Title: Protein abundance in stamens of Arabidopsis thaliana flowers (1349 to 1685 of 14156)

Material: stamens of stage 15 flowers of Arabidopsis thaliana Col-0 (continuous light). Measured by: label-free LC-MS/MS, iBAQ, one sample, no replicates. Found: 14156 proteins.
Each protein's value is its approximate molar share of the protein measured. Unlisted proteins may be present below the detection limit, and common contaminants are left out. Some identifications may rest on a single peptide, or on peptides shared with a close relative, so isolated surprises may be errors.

rank	gene name	name	amount (%)
1349	HS1	Stress-response A/B barrel domain-containing protein HS1	0.015
1350	PIP1.4	Probable aquaporin PIP1-4	0.015
1351	SEC24B	Protein transport protein SEC24 B	0.015
1352	ACBP4	Acyl-CoA-binding domain-containing protein 4	0.015
1353	RPL24B	Large ribosomal subunit protein eL24y	0.015
1354	At4g27585	Band 7 domain-containing protein	0.015
1355	At1g26690	Transmembrane emp24 domain-containing protein p24delta9	0.015
1356	At2g32240	At2g32240/F22D22.1	0.015
1357	ENDO1	Endonuclease 1	0.015
1358	SSU1	3-isopropylmalate dehydratase small subunit 1	0.015
1359	At2g21620	(thale cress) hypothetical protein	0.015
1360	SYP22	Syntaxin-22	0.015
1361	At3g60340	Palmitoyl-protein thioesterase 1	0.015
1362	SPR1	Protein SPIRAL1	0.015
1363	PROC1	Pyrroline-5-carboxylate reductase	0.015
1364	At3g16850	Pectin lyase-like superfamily protein	0.015
1365	RPS12A	Small ribosomal subunit protein eS12z	0.015
1366	NCER2	Neutral ceramidase 2	0.015
1367	HP30-2	Chloroplastic import inner membrane translocase subunit HP30-2	0.015
1368	REM1.4	Remorin 1.4	0.015
1369	ECH2	Enoyl-CoA hydratase 2, peroxisomal	0.015
1370	DHS2	Phospho-2-dehydro-3-deoxyheptonate aldolase 2, chloroplastic	0.015
1371	At1g64650	Molybdate-anion transporter	0.015
1372	LHCB4.1	Chlorophyll a-b binding protein CP29.1, chloroplastic	0.015
1373	PHB1	Prohibitin-1, mitochondrial	0.015
1374	ATPC1	ATP synthase gamma chain 1, chloroplastic	0.015
1375	PPC4	Phosphoenolpyruvate carboxylase 4	0.015
1376	PFK5	ATP-dependent 6-phosphofructokinase 5, chloroplastic	0.015
1377	RKL1	Probable inactive receptor kinase At1g48480	0.015
1378	SPS1	Sucrose-phosphate synthase 1	0.015
1379	FKBP16-3	Peptidyl-prolyl cis-trans isomerase FKBP16-3, chloroplastic	0.015
1380	At1g48610	Putative DNA-binding protein At1g48610	0.015
1381	At3g01520	Universal stress protein A-like protein	0.015
1382	GGP1	Gamma-glutamyl peptidase 1	0.015
1383	RBG8	Glycine-rich RNA-binding protein 8	0.015
1384	NMT1	Phosphoethanolamine N-methyltransferase 1	0.015
1385	At2g45300	3-phosphoshikimate 1-carboxyvinyltransferase, chloroplastic	0.015
1386	At4g10603	Putative defensin-like protein 169	0.015
1387	PAL4	Phenylalanine ammonia-lyase 4	0.015
1388	GEP	Probable glutamyl endopeptidase, chloroplastic	0.014
1389	VTE4	Tocopherol O-methyltransferase, chloroplastic	0.014
1390	At2g03510	Expressed protein	0.014
1391	At1g77670	At1g77670	0.014
1392	At1g73230	Nascent polypeptide-associated complex subunit beta	0.014
1393	4CLL7	4-coumarate--CoA ligase-like 7	0.014
1394	At1g69460	Transmembrane emp24 domain-containing protein p24delta10	0.014
1395	SAR1B	Small COPII coat GTPase SAR1B	0.014
1396	PGIP1	Polygalacturonase inhibitor 1	0.014
1397	CAS	Calcium sensing receptor, chloroplastic	0.014
1398	GSTF2	Glutathione S-transferase F2	0.014
1399	VAMP711	Vesicle-associated membrane protein 711	0.014
1400	GLT1	Glutamate synthase 1 [NADH], chloroplastic	0.014
1401	NHL1	NDR1/HIN1-like protein 1	0.014
1402	At5g22880	Histone H2B.10	0.014
1403	HIR4	Hypersensitive-induced response protein 4	0.014
1404	LTP4	Non-specific lipid-transfer protein 4	0.014
1405	AAE7	Acetate/butyrate--CoA ligase AAE7, peroxisomal	0.014
1406	ATX1	Copper transport protein ATX1	0.014
1407	TUBA1	Tubulin alpha-1 chain	0.014
1408	G6PD6	Glucose-6-phosphate 1-dehydrogenase 6, cytoplasmic	0.014
1409	CUT1	3-ketoacyl-CoA synthase 6	0.014
1410	UGT85A3	UDP-glycosyltransferase 85A3	0.014
1411	TPLATE	Protein TPLATE	0.014
1412	MPC3	Mitochondrial pyruvate carrier 3	0.014
1413	At5g08160	non-specific serine/threonine protein kinase	0.014
1414	PMEI1	Pectinesterase inhibitor 1	0.014
1415	LRX7	Leucine-rich repeat extensin-like protein 7	0.014
1416	F3H	Naringenin,2-oxoglutarate 3-dioxygenase	0.014
1417	FYPP3	Phytochrome-associated serine/threonine-protein phosphatase 3	0.014
1418	DCD	Bifunctional D-cysteine desulfhydrase/1-aminocyclopropane-1-carboxylate deaminase, mitochondrial	0.014
1419	PIRL9	Plant intracellular Ras-group-related LRR protein 9	0.014
1420	IVD	Isovaleryl-CoA dehydrogenase, mitochondrial	0.014
1421	At4g21105	Cytochrome-c oxidase/ electron carrier	0.014
1422	PHS2	Alpha-glucan phosphorylase 2, cytosolic	0.014
1423	At1g53070	Lectin-like protein At1g53070	0.014
1424	At1g47710	Serpin-ZX	0.014
1425	ERD3	Probable methyltransferase PMT21	0.014
1426	AT1G74910		0.014
1427	At5g57330	glucose-6-phosphate 1-epimerase	0.014
1428	EIF4A3	Eukaryotic initiation factor 4A-III homolog	0.014
1429	CLB	Calcium-dependent lipid-binding protein	0.014
1430	At4g34215	Probable carbohydrate esterase At4g34215	0.014
1431	PGDH2	D-3-phosphoglycerate dehydrogenase 2, chloroplastic	0.014
1432	TRX4	Thioredoxin H4	0.014
1433	At3g13860	Chaperonin CPN60-like 2, mitochondrial	0.014
1434	UPP	Uracil phosphoribosyltransferase, chloroplastic	0.014
1435	RABA2C	Ras-related protein RABA2c	0.014
1436	CRWN1	Protein CROWDED NUCLEI 1	0.014
1437	OSCA3.1	Hyperosmolality-gated Ca2+ permeable channel 3.1	0.014
1438	MIC60	MICOS complex subunit MIC60, mitochondrial	0.014
1439	At1g12230	transaldolase	0.014
1440	RPN5A	26S proteasome non-ATPase regulatory subunit 12 homolog A	0.014
1441	ACT11	Actin-11	0.014
1442	VAMP721	Vesicle-associated membrane protein 721	0.014
1443	IMPA2	Importin subunit alpha-2	0.014
1444	EMB3004	Bifunctional 3-dehydroquinate dehydratase/shikimate dehydrogenase, chloroplastic	0.014
1445	SBP1	Selenium-binding protein 1	0.014
1446	PHB6	Prohibitin-6, mitochondrial	0.014
1447	EXL2	Protein EXORDIUM-like 2	0.014
1448	RH38	DEAD-box ATP-dependent RNA helicase 38	0.014
1449	UBP6	Ubiquitin carboxyl-terminal hydrolase 6	0.014
1450	ELF5A-3	Eukaryotic translation initiation factor 5A-3	0.014
1451	PAP10	Purple acid phosphatase 10	0.014
1452	YKT61	VAMP-like protein YKT61	0.014
1453	At5g08100	Isoaspartyl peptidase/L-asparaginase 1	0.014
1454	APY4	Probable apyrase 4	0.014
1455	At4g12980	Cytochrome b561 and DOMON domain-containing protein At4g12980	0.014
1456	At5g39410	Probable mitochondrial saccharopine dehydrogenase-like oxidoreductase At5g39410	0.014
1457	At4g39150	AT4g39150/T22F8_50	0.014
1458	AT1G20225		0.014
1459	LCR11	Putative defensin-like protein 152	0.014
1460	VTC4	Inositol-phosphate phosphatase	0.014
1461	CYS6	Cysteine proteinase inhibitor 6	0.014
1462	SCRL2	Defensin-like protein 226	0.014
1463	At1g79010	NADH dehydrogenase [ubiquinone] iron-sulfur protein 8-A, mitochondrial	0.014
1464	At3g56460	Enoyl reductase (ER) domain-containing protein	0.014
1465	RAD23C	Ubiquitin receptor RAD23c	0.014
1466	At4g39480	Alkane hydroxylase MAH1-like	0.013
1467	BGAL10	Beta-galactosidase 10	0.013
1468	GSTU5	Glutathione S-transferase U5	0.013
1469	ITPK1	Inositol-tetrakisphosphate 1-kinase 1	0.013
1470	FAP1	Fatty-acid-binding protein 1	0.013
1471	BGAL11	Beta-galactosidase 11	0.013
1472	At1g20050	Probable 3-beta-hydroxysteroid-Delta(8),Delta(7)-isomerase	0.013
1473	At2g02720	Probable pectate lyase 6	0.013
1474	VLN5	Villin-5	0.013
1475	FAAH	Fatty acid amide hydrolase	0.013
1476	BXL7	Probable beta-D-xylosidase 7	0.013
1477	RPL14A	Large ribosomal subunit protein eL14z	0.013
1478	AT5G54760		0.013
1479	STP4	Sugar transport protein 4	0.013
1480	At5g12110	Elongation factor 1-beta 1	0.013
1481	MSRB2	Peptide methionine sulfoxide reductase B2, chloroplastic	0.013
1482	AHA11	ATPase 11, plasma membrane-type	0.013
1483	At2g45640	Histone deacetylase complex subunit SAP18	0.013
1484	AT5G62350		0.013
1485	RPS19C	Small ribosomal subunit protein eS19x	0.013
1486	CYN	Cyanate hydratase	0.013
1487	At2g18110	Elongation factor 1-delta 2	0.013
1488	IDH3	Isocitrate dehydrogenase [NAD] regulatory subunit 3, mitochondrial	0.013
1489	At1g06550	3-hydroxyisobutyryl-CoA hydrolase-like protein 5	0.013
1490	IDH6	Isocitrate dehydrogenase [NAD] catalytic subunit 6, mitochondrial	0.013
1491	DMP2	Protein DMP2	0.013
1492	At5g10920	Argininosuccinate lyase, chloroplastic	0.013
1493	PDCB1	PLASMODESMATA CALLOSE-BINDING PROTEIN 1	0.013
1494	NAD-ME1	NAD-dependent malic enzyme 1, mitochondrial	0.013
1495	TIC55	Protein TIC 55, chloroplastic	0.013
1496	At1g01170	(thale cress) hypothetical protein	0.013
1497	ILR1	IAA-amino acid hydrolase ILR1	0.013
1498	PP2AA1	Serine/threonine-protein phosphatase 2A 65 kDa regulatory subunit A alpha isoform	0.013
1499	RHD3	Protein ROOT HAIR DEFECTIVE 3	0.013
1500	CLPP2	ATP-dependent Clp protease proteolytic subunit 2, mitochondrial	0.013
1501	SEC61G2		0.013
1502	DBP	Remorin	0.013
1503	EXPA6	Expansin-A6	0.013
1504	PMD2	Peroxisomal and mitochondrial division factor 2	0.013
1505	At4g09670	Uncharacterized oxidoreductase At4g09670	0.013
1506	At5g15320	ATP synthase E chain	0.013
1507	CHI3	Probable chalcone--flavanone isomerase 3	0.013
1508	At1g32220	Uncharacterized protein At1g32220, chloroplastic	0.013
1509	UGE4	UDP-glucose 4-epimerase 4	0.013
1510	TIC110	Protein TIC110, chloroplastic	0.013
1511	AT3G55190		0.013
1512	AT1G20220		0.013
1513	At5g59870	Probable histone H2A.7	0.013
1514	At1g51250	Uncharacterized protein	0.013
1515	EXPA5	Expansin-A5	0.013
1516	BIP1	Heat shock 70 kDa protein BIP1	0.013
1517	TPS7	Probable alpha,alpha-trehalose-phosphate synthase [UDP-forming] 7	0.013
1518	At1g72960	Protein ROOT HAIR DEFECTIVE 3 homolog 1	0.013
1519	CYP38	Peptidyl-prolyl cis-trans isomerase CYP38, chloroplastic	0.013
1520	CHX19	Cation/H(+) antiporter 19	0.013
1521	PAE12	Pectin acetylesterase 12	0.013
1522	ACX1.2	Putative peroxisomal acyl-coenzyme A oxidase 1.2	0.013
1523	At1g76010	Uncharacterized protein At1g76010	0.013
1524	DJ1D	Protein DJ-1 homolog D	0.013
1525	EULS3	Ricin B-like lectin EULS3	0.013
1526	APS4	ATP sulfurylase 4, chloroplastic	0.013
1527	CPK3	Calcium-dependent protein kinase 3	0.013
1528	PP2AA2	Serine/threonine-protein phosphatase 2A 65 kDa regulatory subunit A beta isoform	0.013
1529	RNS1	Ribonuclease 1	0.013
1530	FIB1	rRNA 2'-O-methyltransferase fibrillarin 1	0.013
1531	RPL5B	Large ribosomal subunit protein uL18y	0.013
1532	At5g19860	Uncharacterized protein	0.013
1533	ND1	NADH-ubiquinone oxidoreductase chain 1	0.013
1534	HSK	Homoserine kinase	0.013
1535	At3g26720	Alpha-mannosidase At3g26720	0.013
1536	PLIM2C	LIM domain-containing protein PLIM2c	0.013
1537	TIM13	Mitochondrial import inner membrane translocase subunit TIM13	0.013
1538	USP	UDP-sugar pyrophosphorylase	0.013
1539	TIF3H1	Eukaryotic translation initiation factor 3 subunit H	0.013
1540	RPN7	26S proteasome non-ATPase regulatory subunit 6 homolog	0.013
1541	EXPB5	Expansin-B5	0.013
1542	UBP14	Ubiquitin carboxyl-terminal hydrolase 14	0.013
1543	MIC10	MICOS complex subunit MIC10	0.013
1544	At2g21390	Coatomer subunit alpha-2	0.013
1545	TRX2	Thioredoxin H2	0.013
1546	MSI4	WD-40 repeat-containing protein MSI4	0.013
1547	At1g50380	Prolyl endopeptidase	0.013
1548	HAT	Zinc finger BED domain-containing protein DAYSLEEPER	0.013
1549	AT1G03230		0.013
1550	SYP132	Syntaxin-132	0.013
1551	At3g27570	AT3g27570/MMJ24_12	0.013
1552	JAL22	Jacalin-related lectin 22	0.013
1553	MSR4	Peptide methionine sulfoxide reductase A4, chloroplastic	0.013
1554	PAE11	Pectin acetylesterase 11	0.013
1555	CYP18-2	Peptidyl-prolyl cis-trans isomerase CYP18-2	0.013
1556	CAD9	Probable cinnamyl alcohol dehydrogenase 9	0.013
1557	XI-E	Myosin-11	0.012
1558	LACS7	Long chain acyl-CoA synthetase 7, peroxisomal	0.012
1559	At3g03070	NADH dehydrogenase [ubiquinone] iron-sulfur protein 6, mitochondrial	0.012
1560	EIF6-2	Eukaryotic translation initiation factor 6-2	0.012
1561	GLTP1	Glycolipid transfer protein 1	0.012
1562	NDPK2	Nucleoside diphosphate kinase II, chloroplastic	0.012
1563	XBCP3		0.012
1564	GLO1	Glycolate oxidase 1	0.012
1565	APT1	Adenine phosphoribosyltransferase 1, chloroplastic	0.012
1566	RFS6	Probable galactinol--sucrose galactosyltransferase 6	0.012
1567	TMN7	Transmembrane 9 superfamily member 7	0.012
1568	NMT2	Phosphoethanolamine N-methyltransferase 2	0.012
1569	AKR4C9	NADPH-dependent aldo-keto reductase, chloroplastic	0.012
1570	At1g23750	F5O8.30 protein	0.012
1571	At4g23885	Uncharacterized protein	0.012
1572	RBP45A	Polyadenylate-binding protein RBP45A	0.012
1573	GLDP2	Glycine dehydrogenase (decarboxylating) 2, mitochondrial	0.012
1574	At2g24420	AT2G24420 protein	0.012
1575	PSB28	Photosystem II reaction center PSB28 protein, chloroplastic	0.012
1576	AIP1-2	Actin-interacting protein 1-2	0.012
1577	CYTC-2	Cytochrome c-2	0.012
1578	At1g41830	AT1G41830 protein	0.012
1579	LCR1	Defensin-like protein 147	0.012
1580	AT5G65760		0.012
1581	ENODL17	Early nodulin-like protein 17	0.012
1582	At1g72880	AT1G72880 protein	0.012
1583	UGT89C1	Flavonol 7-O-rhamnosyltransferase	0.012
1584	PTP1	Protein-tyrosine-phosphatase PTP1	0.012
1585	At3g03080	2-alkenal reductase [NAD(P)(+)]	0.012
1586	OOP	Organellar oligopeptidase A, chloroplastic/mitochondrial	0.012
1587	GLCAK1	Glucuronokinase 1	0.012
1588	GPT1	Glucose-6-phosphate/phosphate translocator 1, chloroplastic	0.012
1589	AT1G11765		0.012
1590	HOP2	Hsp70-Hsp90 organizing protein 2	0.012
1591	GLDH	L-galactono-1,4-lactone dehydrogenase, mitochondrial	0.012
1592	SHM2	Serine hydroxymethyltransferase 2, mitochondrial	0.012
1593	At3g07470	DUF538 family protein	0.012
1594	At5g19140	(thale cress) hypothetical protein	0.012
1595	PXM16	Insulin-degrading enzyme-like 1, peroxisomal	0.012
1596	BGAL4	Beta-galactosidase 4	0.012
1597	AT5G16660		0.012
1598	SR34	Serine/arginine-rich-splicing factor SR34	0.012
1599	CAD1	Probable cinnamyl alcohol dehydrogenase 1	0.012
1600	PVA12	Vesicle-associated protein 1-2	0.012
1601	APXT	L-ascorbate peroxidase T, chloroplastic	0.012
1602	AT3G07720		0.012
1603	VHA-G2	V-type proton ATPase subunit G2	0.012
1604	CPEFG	Elongation factor G, chloroplastic	0.012
1605	ASNAP2	Alpha-soluble NSF attachment protein 2	0.012
1606	AED3	Aspartyl protease AED3	0.012
1607	GDPDL4	Glycerophosphodiester phosphodiesterase GDPDL4	0.012
1608	DJ1B	Protein DJ-1 homolog B	0.012
1609	COX6A	Cytochrome c oxidase subunit 6a, mitochondrial	0.012
1610	BCA4	Beta carbonic anhydrase 4	0.012
1611	CARB	Carbamoyl phosphate synthase arginine-specific large chain, chloroplastic	0.012
1612	HDT3	Histone deacetylase HDT3	0.012
1613	ALY2	THO complex subunit 4B	0.012
1614	SSU3	3-isopropylmalate dehydratase small subunit 3	0.012
1615	At4g30220	Probable small nuclear ribonucleoprotein F	0.012
1616	ENO3	Cytosolic enolase 3	0.012
1617	CSE	Caffeoylshikimate esterase	0.012
1618	BXL1	Beta-D-xylosidase 1	0.012
1619	OXP1	5-oxoprolinase 1	0.012
1620	DELTA-OAT	Ornithine aminotransferase, mitochondrial	0.012
1621	IBR3	Probable acyl-CoA dehydrogenase IBR3	0.012
1622	PRP19B	Pre-mRNA-processing factor 19 homolog 2	0.012
1623	ORP3C	Oxysterol-binding protein-related protein 3C	0.012
1624	ABCE2	ABC transporter E family member 2	0.012
1625	APK3	Adenylyl-sulfate kinase 3	0.012
1626	At4g10320	Isoleucine--tRNA ligase, cytoplasmic	0.012
1627	At1g06760	Histone H1.1	0.012
1628	AKR2A	Ankyrin repeat domain-containing protein 2A	0.012
1629	NUDT3	Nudix hydrolase 3	0.012
1630	PCBER1	Phenylcoumaran benzylic ether reductase 1	0.012
1631	At3g03270	(thale cress) hypothetical protein	0.012
1632	At5g06290	2-Cys peroxiredoxin BAS1-like, chloroplastic	0.012
1633	SLY1	SEC1 family transport protein SLY1	0.012
1634	At3g02760	Histidine--tRNA ligase, cytoplasmic	0.012
1635	AIR3	Subtilisin-like protease SBT5.3	0.012
1636	At4g29480	(thale cress) hypothetical protein	0.012
1637	CWINV3	Beta-fructofuranosidase, insoluble isoenzyme CWINV3	0.012
1638	KAS2	3-oxoacyl-[acyl-carrier-protein] synthase II, chloroplastic	0.012
1639	At1g07040	2-oxoadipate dioxygenase/decarboxylase, chloroplastic	0.012
1640	At2g22805	Putative defensin-like protein 189	0.012
1641	PURA	Adenylosuccinate synthetase, chloroplastic	0.012
1642	At4g29120	Probable 3-hydroxyisobutyrate dehydrogenase-like 1, mitochondrial	0.012
1643	At5g53140	Probable protein phosphatase 2C 76	0.012
1644	At1g15415	F9L1.37	0.011
1645	At5g64790	glucan endo-1,3-beta-D-glucosidase	0.011
1646	At1g14450	NADH dehydrogenase [ubiquinone] 1 beta subcomplex subunit 3-B	0.011
1647	AT3G42850		0.011
1648	At1g72550	Phenylalanine--tRNA ligase beta subunit, cytoplasmic	0.011
1649	RANGAP1	RAN GTPase-activating protein 1	0.011
1650	At4g32940	Vacuolar-processing enzyme gamma-isozyme	0.011
1651	LSM3B	Sm-like protein LSM3B	0.011
1652	RBG5	Glycine-rich RNA-binding protein 5, mitochondrial	0.011
1653	AT5G41970		0.011
1654	At5g04885	Uncharacterized protein At5g04885	0.011
1655	PP16-2	16 kDa phloem protein 2	0.011
1656	PAT	Bifunctional aspartate aminotransferase and glutamate/aspartate-prephenate aminotransferase	0.011
1657	ESFL8	EMBRYO SURROUNDING FACTOR 1-like protein 8	0.011
1658	At3g07460	Transmembrane protein	0.011
1659	PES2	Phytyl ester synthase 2, chloroplastic	0.011
1660	AHA2	ATPase 2, plasma membrane-type	0.011
1661	ARF3	ADP-ribosylation factor 3	0.011
1662	At2g04570	GDSL esterase/lipase At2g04570	0.011
1663	DEK3	DEK domain-containing chromatin-associated protein 3	0.011
1664	RANBP1B	Ran-binding protein 1 homolog b	0.011
1665	FLA14	Fasciclin-like arabinogalactan protein 14	0.011
1666	TUBB1	Tubulin beta-1 chain	0.011
1667	HISN4	Imidazole glycerol phosphate synthase hisHF, chloroplastic	0.011
1668	At4g16380	Heavy metal transport/detoxification superfamily protein	0.011
1669	PAB5	Polyadenylate-binding protein 5	0.011
1670	DGK5	Diacylglycerol kinase 5	0.011
1671	At3g07820	Polygalacturonase	0.011
1672	At5g24165	(thale cress) hypothetical protein	0.011
1673	ACP4	Acyl carrier protein 4, chloroplastic	0.011
1674	At1g65820	Glutathione S-transferase 3, mitochondrial	0.011
1675	SCPL24	Serine carboxypeptidase 24	0.011
1676	SCPL11	Serine carboxypeptidase-like 11	0.011
1677	At2g44050	6,7-dimethyl-8-ribityllumazine synthase, chloroplastic	0.011
1678	At5g66420	AT5g66420/K1F13_7	0.011
1679	LSM2	Sm-like protein LSM2	0.011
1680	VLN3	Villin-3	0.011
1681	RPL19B	Large ribosomal subunit protein eL19z	0.011
1682	CYCLASE1	Cyclase-like protein 1	0.011
1683	STL2P	SEC12-like protein 2	0.011
1684	ERF1-2	Eukaryotic peptide chain release factor subunit 1-2	0.011
1685	PHS1	Alpha-glucan phosphorylase 1	0.011